## DG 16:1_18:0

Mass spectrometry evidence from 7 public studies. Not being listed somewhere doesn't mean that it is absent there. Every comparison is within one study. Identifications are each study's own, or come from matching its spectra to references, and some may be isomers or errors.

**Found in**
Huh7 cells (Homo sapiens); 1 study
HEK293T cells (Homo sapiens); 1 study
HCT116 cells (Homo sapiens); 1 study
blood serum (Homo sapiens); 1 study
EO771 cells (Mus musculus); 1 study
backfat (Sus scrofa); 1 study
blubber (Tursiops truncatus); 1 study